## Metabolites in water exudates of wild-type Arabidopsis thaliana (Wassilewskija) seedlings

Two-week-old Arabidopsis seedlings of the Wassilewskija ecotype, grown on Murashige and Skoog agar, were placed in water for several hours to overnight. The water they released compounds into was filtered and profiled by GC-MS after trimethylsilyl derivatization. Such exudates are the chemical environment that leaf- and root-associated bacteria such as Pseudomonas syringae meet at the start of infection, and some exudate compounds can switch on the bacterial type III secretion system.

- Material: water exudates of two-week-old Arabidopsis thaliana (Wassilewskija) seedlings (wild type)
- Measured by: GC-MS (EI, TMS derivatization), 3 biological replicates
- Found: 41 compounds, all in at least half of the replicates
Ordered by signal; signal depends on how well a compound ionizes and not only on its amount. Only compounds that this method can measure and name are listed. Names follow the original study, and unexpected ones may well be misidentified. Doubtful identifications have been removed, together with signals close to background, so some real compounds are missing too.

1. Glucose
2. Fructose
3. Serine
4. Phosphate
5. Pyroglutamic acid
6. myo-Inositol
7. Sucrose
8. 4-Guanidinobutanoic acid
9. Aspartic acid
10. Glycine
11. Fumaric acid
12. Galactose
13. Threonine
14. Alanine
15. Malic acid
16. Palmitic acid
17. beta-Alanine
18. Valine
19. Urea
20. Succinic acid
21. Glyceric acid
22. 2-Keto-gluconic acid
23. Shikimic acid
24. Citric acid
25. Stearic acid
26. Nicotinic acid
27. Threonic acid
28. Proline
29. Fucose
30. Glycerol 3-phosphate
31. Uracil
32. Benzoic acid
33. Lactic acid
34. 3-Hydroxypropionic acid
35. 3-Hydroxyisovaleric acid
36. Xylitol
37. Glycolic acid
38. 4-Hydroxybenzoic acid
39. Threitol
40. 2,4-Dihydroxybutanoic acid
41. Gluconic acid

Simple sugars lead the list, with glucose and fructose ahead of serine, inorganic phosphate and pyroglutamic acid, followed by myo-inositol and sucrose; TCA-cycle acids such as fumarate, malate, succinate and citrate are also detected. Pyroglutamic acid can form from glutamine and glutamate during derivatization, so part of it may be an artefact. The seedlings were raised on Murashige and Skoog agar, whose usual supplements include sucrose, myo-inositol, glycine and nicotinic acid, so some of these may be carried over from the growth medium rather than released by the plants.